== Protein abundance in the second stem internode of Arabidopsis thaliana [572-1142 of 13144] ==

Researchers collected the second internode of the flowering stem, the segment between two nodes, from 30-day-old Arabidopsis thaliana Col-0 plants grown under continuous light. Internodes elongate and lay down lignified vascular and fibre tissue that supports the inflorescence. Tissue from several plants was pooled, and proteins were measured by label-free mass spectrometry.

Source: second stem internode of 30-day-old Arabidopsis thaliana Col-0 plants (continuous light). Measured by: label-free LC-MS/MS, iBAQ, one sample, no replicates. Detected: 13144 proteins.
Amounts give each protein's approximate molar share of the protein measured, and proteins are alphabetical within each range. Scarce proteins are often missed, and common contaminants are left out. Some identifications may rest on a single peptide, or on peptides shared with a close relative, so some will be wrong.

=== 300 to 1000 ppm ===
symbol	protein
ADF2	Actin-depolymerizing factor 2
AIR12	Auxin-induced in root cultures protein 12
AKR2B	Ankyrin repeat domain-containing protein 2B
APA1	Aspartic proteinase A1
ASD1	Alpha-L-arabinofuranosidase 1
At1g09640	Probable elongation factor 1-gamma 1
At1g15270	Uncharacterized protein At1g15270
At1g41830	AT1G41830 protein
At1g60710	Probable aldo-keto reductase 4
At2g20760	Clathrin light chain 1
At2g21250	NAD(P)-linked oxidoreductase superfamily protein
At2g44790	Uclacyanin-2
At2g45300	3-phosphoshikimate 1-carboxyvinyltransferase, chloroplastic
At3g11780	MD-2-related lipid recognition domain-containing protein / ML domain-containing protein
At3g13930	Dihydrolipoyllysine-residue acetyltransferase component 2 of pyruvate dehydrogenase complex, mitochondrial
At3g17940	Aldose 1-epimerase
At3g23600	Dienelactone hydrolase domain-containing protein
At3g24170	Glutathione reductase, cytosolic
At3g62120	Proline--tRNA ligase, cytoplasmic
At4g00585	Transmembrane protein
AT4G12290	
AT4G16450	
At4g23895	AT4G23895 protein
At5g16450	Putative 4-hydroxy-4-methyl-2-oxoglutarate aldolase 2
At5g24165	(thale cress) hypothetical protein
At5g43830	DUF3700 domain-containing protein
At5g52840	Probable NADH dehydrogenase [ubiquinone] 1 alpha subcomplex subunit 5, mitochondrial
ATJ3	Chaperone protein dnaJ 3
ATX1	Copper transport protein ATX1
CHLM	Magnesium protoporphyrin IX methyltransferase, chloroplastic
CHLP	Geranylgeranyl diphosphate reductase, chloroplastic
COX2	Cytochrome c oxidase subunit 2
CPEFG	Elongation factor G, chloroplastic
CTL2	Chitinase-like protein 2
CYP84A1	Cytochrome P450 84A1
CYTB5-D	Cytochrome B5 isoform D
CYTC-1	Cytochrome c-1
DIR6	Dirigent protein 6
EMB1467	NADH dehydrogenase [ubiquinone] iron-sulfur protein 1, mitochondrial
ENH1	
FKBP16-3	Peptidyl-prolyl cis-trans isomerase FKBP16-3, chloroplastic
FLA9	Fasciclin-like arabinogalactan protein 9
GLDP2	Glycine dehydrogenase (decarboxylating) 2, mitochondrial
GLP10	Germin-like protein subfamily 2 member 4
GLX2-2	Hydroxyacylglutathione hydrolase cytoplasmic
GSTF2	Glutathione S-transferase F2
IAR4	Pyruvate dehydrogenase E1 component subunit alpha-2, mitochondrial
IDH5	Isocitrate dehydrogenase [NAD] catalytic subunit 5, mitochondrial
IIL1	3-isopropylmalate dehydratase large subunit, chloroplastic
IRX12	Laccase-4
LTA2	Dihydrolipoyllysine-residue acetyltransferase component 4 of pyruvate dehydrogenase complex, chloroplastic
LTPG1	Non-specific lipid transfer protein GPI-anchored 1
MET1	Protein MET1, chloroplastic
MLP423	MLP-like protein 423
MSR1	Protein MANNAN SYNTHESIS-RELATED 1
NAP1;2	Nucleosome assembly protein 1;2
PAD1	Proteasome subunit alpha type-7-A
PAG1	Proteasome subunit alpha type-3
PAL2	Phenylalanine ammonia-lyase 2
PBE1	Proteasome subunit beta type-5-A
PDC2	Pyruvate decarboxylase 2
petB	Cytochrome b6
PFP-ALPHA2	Pyrophosphate--fructose 6-phosphate 1-phosphotransferase subunit alpha 2
PIP2-4	Probable aquaporin PIP2-4
PME35	Probable pectinesterase/pectinesterase inhibitor 35
PPA2	Soluble inorganic pyrophosphatase 2
PPL1	PsbP-like protein 1, chloroplastic
RABH1B	Ras-related protein RABH1b
RPL15	Large ribosomal subunit protein uL15c
RPL28C	Large ribosomal subunit protein eL28y
RPL31	Large ribosomal subunit protein bL31c
RPS17	Small ribosomal subunit protein uS17c
RPS19A	Small ribosomal subunit protein eS19z
SAR1A	Small COPII coat GTPase SAR1A
SBP2	Selenium-binding protein 2
SBT1.4	Subtilisin-like protease SBT1.4
SDH6	Succinate dehydrogenase subunit 6, mitochondrial
sks4	
TIF3I1	Eukaryotic translation initiation factor 3 subunit I
UCR1-1	Cytochrome b-c1 complex subunit Rieske-1, mitochondrial
UEV1C	Ubiquitin-conjugating enzyme E2 variant 1C
VLN2	Villin-2
VTE3	2-methyl-6-phytyl-1,4-hydroquinone methyltransferase, chloroplastic
XERO2	Dehydrin Xero 2
XYLA	Xylose isomerase

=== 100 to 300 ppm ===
symbol	protein
AAC2	ADP,ATP carrier protein 2, mitochondrial
accD	Acetyl-coenzyme A carboxylase carboxyl transferase subunit beta, chloroplastic
ACCT2	Acetyl-CoA acetyltransferase 2
ACLA-1	ATP-citrate synthase alpha chain protein 1
ACP4	Acyl carrier protein 4, chloroplastic
ACR12	ACT domain-containing protein ACR12
ACS	Acetyl-coenzyme A synthetase, chloroplastic/glyoxysomal
ACT1	
ACX4	Acyl-coenzyme A oxidase 4, peroxisomal
ADG2	Glucose-1-phosphate adenylyltransferase large subunit 1, chloroplastic
AGAL1	Alpha-galactosidase 1
AGAL3	Alpha-galactosidase 3
AGT2	Alanine--glyoxylate aminotransferase 2 homolog 1, mitochondrial
AIG2B	Protein AIG2 B
AIM1	Peroxisomal fatty acid beta-oxidation multifunctional protein AIM1
AIP1-2	Actin-interacting protein 1-2
AKR2A	Ankyrin repeat domain-containing protein 2A
ALDH12A1	Delta-1-pyrroline-5-carboxylate dehydrogenase 12A1, mitochondrial
ALDH2B7	Aldehyde dehydrogenase family 2 member B7, mitochondrial
ALDH3F1	Aldehyde dehydrogenase family 3 member F1
ALDH3H1	Aldehyde dehydrogenase family 3 member H1
ALDH6B2	Methylmalonate-semialdehyde dehydrogenase [acylating], mitochondrial
ALDH7B4	Aldehyde dehydrogenase family 7 member B4
ALEU	Thiol protease aleurain
APF2	Aspartyl protease family protein 2
APG	GDSL esterase/lipase APG
APM1	Aminopeptidase M1
APT1	Adenine phosphoribosyltransferase 1, chloroplastic
APT3	Adenine phosphoribosyltransferase 3
APX3	L-ascorbate peroxidase 3
APXS	L-ascorbate peroxidase S, chloroplastic/mitochondrial
APXT	L-ascorbate peroxidase T, chloroplastic
ARD3	Acireductone dioxygenase 3
ARL8A	ADP-ribosylation factor-like protein 8a
ARPN	Basic blue protein
ASPG1	Protein ASPARTIC PROTEASE IN GUARD CELL 1
At1g01170	(thale cress) hypothetical protein
At1g04040	At1g04040/F21M11_2
At1g04680	Probable pectate lyase 1
At1g06550	3-hydroxyisobutyryl-CoA hydrolase-like protein 5
At1g07750	AT1G07750 protein
At1g08110	Lactoylglutathione lyase
At1g08160	Uncharacterized protein At1g08160
At1g09620	Leucine--tRNA ligase, cytoplasmic
At1g10590	At1g10590/F20B24_1
At1g12010	1-aminocyclopropane-1-carboxylate oxidase 3
AT1G15140	
AT1G17100	
At1g20050	Probable 3-beta-hydroxysteroid-Delta(8),Delta(7)-isomerase
At1g21440	At1g21440
At1g23130	At1g23130/T26J12_10
At1g24360	3-oxoacyl-[acyl-carrier-protein] reductase, chloroplastic
At1g29470	Probable methyltransferase PMT24
At1g30630	Coatomer subunit epsilon-1
At1g51650	ATP synthase subunit epsilon, mitochondrial
At1g52360	Coatomer subunit beta'-2
At1g54690	Probable histone H2AXb
At1g56190	Phosphoglycerate kinase 2, chloroplastic
At1g62020	Coatomer subunit alpha-1
At1g67280	Probable lactoylglutathione lyase, chloroplastic
At1g70730	Probable phosphoglucomutase, cytoplasmic 2
At1g71500	Uncharacterized protein At1g71500
AT1G74910	
At1g75680	Endoglucanase 10
At1g76010	Uncharacterized protein At1g76010
At1g78830	EP1-like glycoprotein 2
At2g19940	Probable N-acetyl-gamma-glutamyl-phosphate reductase, chloroplastic
At2g20360	NADH dehydrogenase [ubiquinone] 1 alpha subcomplex subunit 9, mitochondrial
At2g21160	Translocon-associated protein subunit alpha
At2g22230	3-hydroxyacyl-[acyl-carrier-protein] dehydratase
At2g27730	Uncharacterized protein At2g27730, mitochondrial
AT2G30200	
At2g30620	Histone H1.2
At2g32240	At2g32240/F22D22.1
At2g36580	Pyruvate kinase
At2g44920	Thylakoid lumenal 15 kDa protein 1, chloroplastic
At3g01520	Universal stress protein A-like protein
At3g02730	Thioredoxin F1, chloroplastic
At3g03100	Probable NADH dehydrogenase [ubiquinone] 1 alpha subcomplex subunit 12
At3g03270	(thale cress) hypothetical protein
At3g05900	Uncharacterized protein
AT3G07480	
At3g08030	Uncharacterized protein At3g08030
At3g11710	Lysine--tRNA ligase, cytoplasmic
At3g11800	(thale cress) hypothetical protein
At3g16530	Lectin-like protein At3g16530
At3g16850	Pectin lyase-like superfamily protein
At3g25290	Cytochrome b561 and DOMON domain-containing protein At3g25290
At3g48140	(thale cress) hypothetical protein
AT3G52500	
At3g53980	(thale cress) hypothetical protein
At3g55410	2-oxoglutarate dehydrogenase, E1 subunit-like protein
At3g59845	Zinc-binding dehydrogenase family protein
At3g62110	AT3g62110
At4g02530	Thylakoid lumenal 16.5 kDa protein, chloroplastic
At4g10300	(S)-ureidoglycine aminohydrolase cupin domain-containing protein
At4g13200	Uncharacterized protein At4g13200, chloroplastic
At4g16380	Heavy metal transport/detoxification superfamily protein
At4g21105	Cytochrome-c oxidase/ electron carrier
At4g21620	(thale cress) hypothetical protein
At4g22670	FAM10 family protein At4g22670
At4g22690	Putative cytochrome P450 protein
At4g24830	Argininosuccinate synthase, chloroplastic
At4g25900	glucose-6-phosphate 1-epimerase
At4g28440	Uncharacterized protein At4g28440
At4g29680	Alkaline-phosphatase-like family protein
At4g31140	Glucan endo-1,3-beta-glucosidase 5
At4g31340	Uncharacterized protein At4g31340
At4g36195	Prolyl carboxypeptidase like protein
At4g38220	N-acyl-aliphatic-L-amino acid amidohydrolase
At5g01650	Tautomerase/MIF superfamily protein
At5g02240	Uncharacterized protein At5g02240
At5g02560	Probable histone H2A.4
AT5G04750	
At5g06060	Tropinone reductase homolog At5g06060
AT5G08060	
At5g09550	Guanosine nucleotide diphosphate dissociation inhibitor At5g09550
At5g10770	Aspartyl protease family protein At5g10770
At5g11770	NADH dehydrogenase [ubiquinone] iron-sulfur protein 7, mitochondrial
At5g12120	(thale cress) hypothetical protein
At5g12940	Leucine-rich repeat-containing N-terminal plant-type domain-containing protein
At5g12950	Proline-tRNA ligase (DUF1680)
At5g13980	Probable alpha-mannosidase At5g13980
AT5G14030	
At5g21105	L-ascorbate oxidase
At5g24490	30S ribosomal protein
At5g27470	Serine--tRNA ligase, cytoplasmic
At5g28840	GDP-mannose 3,5-epimerase
At5g38980	At5g38980
At5g39410	Probable mitochondrial saccharopine dehydrogenase-like oxidoreductase At5g39410
At5g40020	Thaumatin-like protein
At5g42100	Glucan endo-1,3-beta-glucosidase 10
At5g44720	(thale cress) hypothetical protein
At5g55070	Dihydrolipoyllysine-residue succinyltransferase component of 2-oxoglutarate dehydrogenase complex 1, mitochondrial
AT5G56350	
AT5G60160	
At5g64460	Phosphoglycerate mutase-like protein 1
At5g66420	AT5g66420/K1F13_7
At5g66530	glucose-6-phosphate 1-epimerase
atpI	ATP synthase subunit a, chloroplastic
AXS2	UDP-D-apiose/UDP-D-xylose synthase 2
BAG7	BAG family molecular chaperone regulator 7
BCA4	Beta carbonic anhydrase 4
BCAT4	Methionine aminotransferase BCAT4
BCCP1	Biotin carboxyl carrier protein of acetyl-CoA carboxylase 1, chloroplastic
BETAB-AD	Beta-adaptin-like protein B
BFRUCT4	Acid beta-fructofuranosidase 4, vacuolar
BGAL1	Beta-galactosidase 1
BGLU23	Beta-glucosidase 23
BSD2	Protein BUNDLE SHEATH DEFECTIVE 2, chloroplastic
BXL1	Beta-D-xylosidase 1
BXL4	Beta-D-xylosidase 4
BXL7	Probable beta-D-xylosidase 7
CAC3	Acetyl-coenzyme A carboxylase carboxyl transferase subunit alpha, chloroplastic
CAD4	Cinnamyl alcohol dehydrogenase 4
CAD9	Probable cinnamyl alcohol dehydrogenase 9
CAM6	Calmodulin-6
CARA	Carbamoyl phosphate synthase small chain, chloroplastic
CARB	Carbamoyl phosphate synthase arginine-specific large chain, chloroplastic
CATHB2	Cathepsin B-like protease 2
CCaP2	Cytosolic calcium-binding protein 2
CCD1	Carotenoid 9,10(9',10')-cleavage dioxygenase 1
CCR1	Cinnamoyl-CoA reductase 1
CCT1	T-complex protein 1 subunit alpha
CCT2	T-complex protein 1 subunit beta
CCT3	T-complex protein 1 subunit gamma
CCT4	T-complex protein 1 subunit delta
CCT5	T-complex protein 1 subunit epsilon
CCT6B	T-complex protein 1 subunit zeta 2
CCT7	T-complex protein 1 subunit eta
CCT8	T-complex protein 1 subunit theta
CDSP32	Thioredoxin-like protein CDSP32, chloroplastic
CEQORH	Chloroplast envelope quinone oxidoreductase homolog
CHL	Chloroplastic lipocalin
CHLI2	Magnesium-chelatase subunit ChlI-2, chloroplastic
CLPP5	ATP-dependent Clp protease proteolytic subunit 5, chloroplastic
CP29B	RNA-binding protein CP29B, chloroplastic
CP31B	RNA-binding protein CP31B, chloroplastic
CPK3	Calcium-dependent protein kinase 3
CPN10-2	10 kDa chaperonin 2, chloroplastic
CSY4	Citrate synthase 4, mitochondrial
CURT1B	Protein CURVATURE THYLAKOID 1B, chloroplastic
CYC1-1	Cytochrome c1 1, heme protein, mitochondrial
CYCLASE1	Cyclase-like protein 1
CYOP	Probable cytosolic oligopeptidase A
CYP19-3	Peptidyl-prolyl cis-trans isomerase CYP19-3
CYP19-4	Peptidyl-prolyl cis-trans isomerase CYP19-4
CYP38	Peptidyl-prolyl cis-trans isomerase CYP38, chloroplastic
CYP74A	Allene oxide synthase, chloroplastic
CYP83A1	Cytochrome P450 83A1
CYP98A3	Cytochrome P450 98A3
CYS1	Cysteine proteinase inhibitor 1
CYS6	Cysteine proteinase inhibitor 6
CYSC1	Bifunctional L-3-cyanoalanine synthase/cysteine synthase C1, mitochondrial
CYT1	Mannose-1-phosphate guanylyltransferase 1
CYTB5-B	Cytochrome b5 isoform B
DAPF	Diaminopimelate epimerase, chloroplastic
DBP	Remorin
DCD	Bifunctional D-cysteine desulfhydrase/1-aminocyclopropane-1-carboxylate deaminase, mitochondrial
DEGP1	Protease Do-like 1, chloroplastic
DHAD	Dihydroxy-acid dehydratase, chloroplastic
DHAR3	Glutathione S-transferase DHAR3, chloroplastic
DHQS	3-dehydroquinate synthase, chloroplastic
DHS1	Phospho-2-dehydro-3-deoxyheptonate aldolase 1, chloroplastic
DHS2	Phospho-2-dehydro-3-deoxyheptonate aldolase 2, chloroplastic
DIR20	Dirigent protein 20
DJ1B	Protein DJ-1 homolog B
DMP2	Protein DMP2
DRP1A	Phragmoplastin DRP1A
DRP2B	Dynamin-2B
DRT101	Phosphoacetylglucosamine mutase
ECR	Very-long-chain enoyl-CoA reductase
EMB1241	
EMB2360	Glutathione reductase, chloroplastic
EMB3003	Dihydrolipoyllysine-residue acetyltransferase component 5 of pyruvate dehydrogenase complex, chloroplastic
EMB3004	Bifunctional 3-dehydroquinate dehydratase/shikimate dehydrogenase, chloroplastic
ENODL14	Early nodulin-like protein 14
ENODL15	Early nodulin-like protein 15
ENODL2	Early nodulin-like protein 2
ENODL9	Early nodulin-like protein 9
ERD10	Dehydrin ERD10
EXL4	Protein EXORDIUM-like 4
F-ATMBP	Myrosinase-binding protein 2
FAX2	Protein FATTY ACID EXPORT 2, chloroplastic
FBA5	Fructose-bisphosphate aldolase 5, cytosolic
FBA6	Fructose-bisphosphate aldolase 6, cytosolic
FD3	Ferredoxin-3, chloroplastic
FER1	Ferritin-1, chloroplastic
FER4	Ferritin-4, chloroplastic
FIB1	rRNA 2'-O-methyltransferase fibrillarin 1
FKBP15-1	Peptidyl-prolyl cis-trans isomerase FKBP15-1
FKBP62	Peptidyl-prolyl cis-trans isomerase FKBP62
FLA1	Fasciclin-like arabinogalactan protein 1
FRO1	NADH dehydrogenase [ubiquinone] iron-sulfur protein 4, mitochondrial
FTRC	Ferredoxin-thioredoxin reductase catalytic chain, chloroplastic
FUM1	Fumarate hydratase 1, mitochondrial
FUM2	Fumarate hydratase 2
GAL1	Galactokinase
GAMMACA3	Gamma carbonic anhydrase 3, mitochondrial
GAMMACAL1	Gamma carbonic anhydrase-like 1, mitochondrial
GAPA2	Glyceraldehyde-3-phosphate dehydrogenase GAPA2, chloroplastic
GAPC2	Glyceraldehyde-3-phosphate dehydrogenase GAPC2, cytosolic
GDPDL3	Glycerophosphodiester phosphodiesterase GDPDL3
GGH2	Gamma-glutamyl hydrolase 2
GLN1-1	Glutamine synthetase cytosolic isozyme 1-1
GLN1-4	Glutamine synthetase cytosolic isozyme 1-4
GLYK	D-glycerate 3-kinase, chloroplastic
GPX6	Probable phospholipid hydroperoxide glutathione peroxidase 6, mitochondrial
GRF1	14-3-3-like protein GF14 chi
GRF2	14-3-3-like protein GF14 omega
GRF6	14-3-3-like protein G-BOX factor 14 lambda
GRF7	14-3-3-like protein GF14 nu
GRXC4	Glutaredoxin-C4
GRXS12	Monothiol glutaredoxin-S12, chloroplastic
GSH2	Glutathione synthetase, chloroplastic
GSTL3	Glutathione S-transferase L3
HACL	2-hydroxyacyl-CoA lyase
HEME1	Uroporphyrinogen decarboxylase 1, chloroplastic
HEME2	Uroporphyrinogen decarboxylase 2, chloroplastic
HINT1	Adenylylsulfatase HINT1
HIPP25	Heavy metal-associated isoprenylated plant protein 25
HIR2	Hypersensitive-induced response protein 2
HPR2	Glyoxylate/hydroxypyruvate reductase A HPR2
HSK	Homoserine kinase
HSP70-10	Heat shock 70 kDa protein 10, mitochondrial
HSP70-3	Heat shock 70 kDa protein 3
HSP90-5	Heat shock protein 90-5, chloroplastic
HST	Shikimate O-hydroxycinnamoyltransferase
HXK1	Hexokinase-1
IMPA1	Importin subunit alpha-1
IMPA2	Importin subunit alpha-2
JAL22	Jacalin-related lectin 22
KAB1	Probable voltage-gated potassium channel subunit beta
KAS2	3-oxoacyl-[acyl-carrier-protein] synthase II, chloroplastic
KCR1	Very-long-chain 3-oxoacyl-CoA reductase 1
KLCR1	Protein KINESIN LIGHT CHAIN-RELATED 1
KOR	Endoglucanase 25
LAC12	Laccase-12
LEA14	Probable desiccation-related protein LEA14
LHCA2	Photosystem I chlorophyll a/b-binding protein 2, chloroplastic
LIGB	Extradiol ring-cleavage dioxygenase
LOG8	Cytokinin riboside 5'-monophosphate phosphoribohydrolase LOG8
LPD2	Dihydrolipoyl dehydrogenase 2, chloroplastic
LTPG13	Non-specific lipid transfer protein GPI-anchored 13
LTPG31	Non-specific lipid transfer protein GPI-anchored 31
LTPG6	Non-specific lipid transfer protein GPI-anchored 6
LYM1	LysM domain-containing GPI-anchored protein 1
LYSA2	Diaminopimelate decarboxylase 2, chloroplastic
MDAR5	Monodehydroascorbate reductase, chloroplastic/mitochondrial
MES10	Methylesterase 10
MES2	Methylesterase 2
MPC1	Mitochondrial pyruvate carrier 1
MPH1	Protein MAINTENANCE OF PSII UNDER HIGH LIGHT 1
MSBP1	Membrane steroid-binding protein 1
MSRB2	Peptide methionine sulfoxide reductase B2, chloroplastic
MUR1	GDP-mannose 4,6 dehydratase 2
MYH	Adenine DNA glycosylase
NAD-ME1	NAD-dependent malic enzyme 1, mitochondrial
NAD-ME2	NAD-dependent malic enzyme 2, mitochondrial
NAD7	NADH dehydrogenase [ubiquinone] iron-sulfur protein 2
NCL	Sodium/calcium exchanger NCL
NDPK2	Nucleoside diphosphate kinase II, chloroplastic
NIR1	Ferredoxin--nitrite reductase, chloroplastic
NIT2	Nitrilase 2
NLP3	Omega-amidase, chloroplastic
NSF	Vesicle-fusing ATPase
NTRC	NADPH-dependent thioredoxin reductase 3
OEP163	Outer envelope pore protein 16-3, chloroplastic/mitochondrial
OEP24B	Outer envelope pore protein 24B, chloroplastic
OST48	Dolichyl-diphosphooligosaccharide--protein glycosyltransferase 48 kDa subunit
PAA2	Proteasome subunit alpha type-6-B
PAB2	Polyadenylate-binding protein 2
PAC1	Proteasome subunit alpha type-4-A
PAE1	Proteasome subunit alpha type-5-A
PAE11	Pectin acetylesterase 11
PAE7	Pectin acetylesterase 7
PAF1	Proteasome subunit alpha type-1-A
PAI1	N-(5'-phosphoribosyl)anthranilate isomerase 1, chloroplastic
PAP3	Probable plastid-lipid-associated protein 3, chloroplastic
PAT	Bifunctional aspartate aminotransferase and glutamate/aspartate-prephenate aminotransferase
PATL4	Patellin-4
PBB1	Proteasome subunit beta type-7-A
PBC1	Proteasome subunit beta type-3-A
PBG1	Proteasome subunit beta type-4
PCNA	Proliferating cellular nuclear antigen 1
PDCB1	PLASMODESMATA CALLOSE-BINDING PROTEIN 1
PDCB4	PLASMODESMATA CALLOSE-BINDING PROTEIN 4
PDIL1-4	Protein disulfide isomerase-like 1-4
PDIL2-3	Protein disulfide-isomerase 2-3
PER32	Peroxidase 32
PETs	Polyprotein of EF-Ts, chloroplastic
PGDH2	D-3-phosphoglycerate dehydrogenase 2, chloroplastic
PGI1	Glucose-6-phosphate isomerase 1, chloroplastic
PHB3	Prohibitin-3, mitochondrial
PHOS34	Universal stress protein PHOS34
PHS2	Alpha-glucan phosphorylase 2, cytosolic
PIP1.4	Probable aquaporin PIP1-4
PIP2-6	Probable aquaporin PIP2-6
PKP1	Plastidial pyruvate kinase 1, chloroplastic
PKP2	Plastidial pyruvate kinase 2
PLC2	Phosphoinositide phospholipase C 2
PLDDELTA	Phospholipase D delta
PMDH1	Malate dehydrogenase 1, peroxisomal
PME17	Probable pectinesterase/pectinesterase inhibitor 17
PME18	Pectinesterase/pectinesterase inhibitor 18
PORB	Protochlorophyllide reductase B, chloroplastic
PORC	Protochlorophyllide reductase C, chloroplastic
PP2A4	Serine/threonine-protein phosphatase PP2A-4 catalytic subunit
PPC1	Phosphoenolpyruvate carboxylase 1
PPC2	Phosphoenolpyruvate carboxylase 2
PRA1B4	PRA1 family protein B4
PREP1	Presequence protease 1, chloroplastic/mitochondrial
PRS4	Ribose-phosphate pyrophosphokinase 4
PSAG	Photosystem I reaction center subunit V, chloroplastic
PSB27-1	Photosystem II repair protein PSB27-H1, chloroplastic
PSBR	Photosystem II 10 kDa polypeptide, chloroplastic
PTP1	Protein-tyrosine-phosphatase PTP1
PUMP1	Mitochondrial uncoupling protein 1
PURA	Adenylosuccinate synthetase, chloroplastic
PYD1	Dihydropyrimidine dehydrogenase (NADP(+)), chloroplastic
PYR1	Abscisic acid receptor PYR1
PYRE-F	Uridine 5'-monophosphate synthase
QCR6-1	Cytochrome b-c1 complex subunit 6-1, mitochondrial
QCR7-1	Cytochrome b-c1 complex subunit 7-1, mitochondrial
QCR9	Cytochrome b-c1 complex subunit 9, mitochondrial
RABC1	Ras-related protein RABC1
RABE1C	Ras-related protein RABE1c
RABF1	Ras-related protein RABF1
RABG3F	Ras-related protein RABG3f
RAD52-2	DNA repair RAD52-like protein 2, chloroplastic
RANBP1B	Ran-binding protein 1 homolog b
RBG8	Glycine-rich RNA-binding protein 8
RBP45B	Polyadenylate-binding protein RBP45B
RBP45C	Polyadenylate-binding protein RBP45C
RCCR	Red chlorophyll catabolite reductase, chloroplastic
RER4	Protein RETICULATA-RELATED 4, chloroplastic
RFNR1	Ferredoxin--NADP reductase, root isozyme 1, chloroplastic
RGGB	RGG repeats nuclear RNA binding protein B
RGP1	UDP-arabinopyranose mutase 1
RH38	DEAD-box ATP-dependent RNA helicase 38
RHD3	Protein ROOT HAIR DEFECTIVE 3
RHM2	Trifunctional UDP-glucose 4,6-dehydratase/UDP-4-keto-6-deoxy-D-glucose 3,5-epimerase/UDP-4-keto-L-rhamnose-reductase RHM2
RLP29	Receptor like protein 29
RPL10	Large ribosomal subunit protein uL10c
RPL10AA	Large ribosomal subunit protein uL1z
RPL11	Large ribosomal subunit protein uL11c
RPL13	Large ribosomal subunit protein uL13c
RPL13AA	Large ribosomal subunit protein uL13z
RPL19A	Large ribosomal subunit protein eL19x
RPL21	Large ribosomal subunit protein bL21c
RPL22B	Large ribosomal subunit protein eL22z
RPL24	Large ribosomal subunit protein uL24c
RPL27	Large ribosomal subunit protein bL27c
RPL32B	Large ribosomal subunit protein eL32y
RPL34A	Large ribosomal subunit protein eL34z
RPL35B	Large ribosomal subunit protein uL29y
RPL36A	Large ribosomal subunit protein eL36z
RPL37C	Large ribosomal subunit protein eL37x
RPL4	Large ribosomal subunit protein uL4c
RPL4A	Large ribosomal subunit protein uL4z
RPN12A	26S proteasome non-ATPase regulatory subunit 8 homolog A
RPN1A	26S proteasome non-ATPase regulatory subunit 2 homolog A
RPN2	Dolichyl-diphosphooligosaccharide--protein glycosyltransferase subunit 2
RPN2A	26S proteasome non-ATPase regulatory subunit 1 homolog A
RPN6	26S proteasome non-ATPase regulatory subunit 11 homolog
RPS10B	Small ribosomal subunit protein eS10y
rps14	Small ribosomal subunit protein uS14c
RPS14A	Small ribosomal subunit protein uS11z
RPS16-1	Small ribosomal subunit protein bS16cy
RPS16C	Small ribosomal subunit protein uS9x
RPS20	Small ribosomal subunit protein bS20c
RPS20B	Small ribosomal subunit protein uS10y
RPS25E	Small ribosomal subunit protein eS25w
RPS28C	Small ribosomal subunit protein eS28x
RPS2B	Small ribosomal subunit protein uS5y/uS5u/uS5v
RPS3AA	Small ribosomal subunit protein eS1z
rps5	Small ribosomal subunit protein uS5c
rps7-A	Small ribosomal subunit protein uS7cz/uS7cy
RPT1A	26S proteasome regulatory subunit 7 homolog A
RPT3	26S proteasome regulatory subunit 6B homolog
RPT4A	26S proteasome regulatory subunit 10B homolog A
RPT5B	26S proteasome regulatory subunit 6A homolog B
RPT6A	26S proteasome regulatory subunit 8 homolog A
RTNLB3	Reticulon-like protein B3
SAL1	3'(2'),5'-bisphosphate nucleotidase 1
SBT1.7	Subtilisin-like protease SBT1.7
SBT4.1	Subtilisin-like protease SBT4.1
SCP2	Sterol carrier protein 2
SDH1-1	Succinate dehydrogenase [ubiquinone] flavoprotein subunit 1, mitochondrial
SDH2-1	Succinate dehydrogenase [ubiquinone] iron-sulfur subunit 1, mitochondrial
SDRA	Short-chain dehydrogenase/reductase SDRA
SEC13A	Protein transport protein SEC13 homolog A
SEOB	Protein SIEVE ELEMENT OCCLUSION B
SMD1B	Small nuclear ribonucleoprotein SmD1b
SOT16	Cytosolic sulfotransferase 16
SOT18	Cytosolic sulfotransferase 18
SPDSYN1	Spermidine synthase 1
SPP2	Probable sucrose-phosphatase 2
SSU3	3-isopropylmalate dehydratase small subunit 3
STR1	Thiosulfate/3-mercaptopyruvate sulfurtransferase 1, mitochondrial
STR9	Rhodanese-like domain-containing protein 9, chloroplastic
SUMO1	Small ubiquitin-related modifier 1
SUR1	S-alkyl-thiohydroximate lyase SUR1
SYNC1	Asparagine--tRNA ligase, cytoplasmic 1
SYT1	Synaptotagmin-1
THF1	Protein THYLAKOID FORMATION 1, chloroplastic
THRRS	Threonine--tRNA ligase, mitochondrial 1
TIC110	Protein TIC110, chloroplastic
TIC62	Protein TIC 62, chloroplastic
TIF3B1	Eukaryotic translation initiation factor 3 subunit B
TIF3F1	Eukaryotic translation initiation factor 3 subunit F
TKL-2	Transketolase-2, chloroplastic
TL17	Thylakoid lumenal 17.4 kDa protein, chloroplastic
TMN12	Transmembrane 9 superfamily member 12
TMN9	Transmembrane 9 superfamily member 9
TOM40-1	Mitochondrial import receptor subunit TOM40-1
TPP2	Tripeptidyl-peptidase 2
TRX5	Thioredoxin H5
TS1	Threonine synthase 1, chloroplastic
TUBB7	Tubulin beta-7 chain
TUBB8	Tubulin beta-8 chain
TUBB9	Tubulin beta-9 chain
UBA1	Ubiquitin-activating enzyme E1 1
UBC2	Ubiquitin-conjugating enzyme E2 2
UBC36	Ubiquitin-conjugating enzyme E2 36
UCRQ-2	Cytochrome b-c1 complex subunit 8-2, mitochondrial
UCRY	Cytochrome b-c1 complex subunit 10, mitochondrial
UEV1D	Ubiquitin-conjugating enzyme E2 variant 1D
UGP2	UTP--glucose-1-phosphate uridylyltransferase 2
UGT72B1	UDP-glycosyltransferase 72B1
UGT74B1	UDP-glycosyltransferase 74B1
UP3	Stress-response A/B barrel domain-containing protein UP3
UPP	Uracil phosphoribosyltransferase, chloroplastic
UXS6	UDP-glucuronic acid decarboxylase 6
VAMP721	Vesicle-associated membrane protein 721
VDAC4	Mitochondrial outer membrane protein porin 4
VEP1	3-oxo-Delta(4,5)-steroid 5-beta-reductase
VHA-a3	V-type proton ATPase subunit a3
VHA-D	V-type proton ATPase subunit D
VHA-d2	V-type proton ATPase subunit d2
VHA-H	V-type proton ATPase subunit H
VPS29	Vacuolar protein sorting-associated protein 29
WIN1	Acetylornithine aminotransferase, chloroplastic/mitochondrial
WLIM1	LIM domain-containing protein WLIM1
XCP2	Cysteine protease XCP2
XTH32	Probable xyloglucan endotransglucosylase/hydrolase protein 32